MGDG 34:4

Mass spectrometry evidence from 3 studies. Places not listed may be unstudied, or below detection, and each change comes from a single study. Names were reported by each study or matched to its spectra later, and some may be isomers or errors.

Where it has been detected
- seedling (Arabidopsis thaliana) | 1 study
- cultured cells (Chaetoceros tenuissimus) | 1 study
- leaf (Solanum lycopersicum) | 1 study

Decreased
- 200 mM NaCl (24 h) vs no NaCl, wild type — whole 11-day-old Arabidopsis thaliana seedlings grown on agar plates — 1.8× (n=5)
- ahp2,3,5 triple mutant vs wild type, without NaCl — whole 11-day-old Arabidopsis thaliana seedlings grown on agar plates — 1.5× (n=5)
- arr1,10,12 triple mutant vs wild type, without NaCl — whole 11-day-old Arabidopsis thaliana seedlings grown on agar plates — 1.5× (n=5)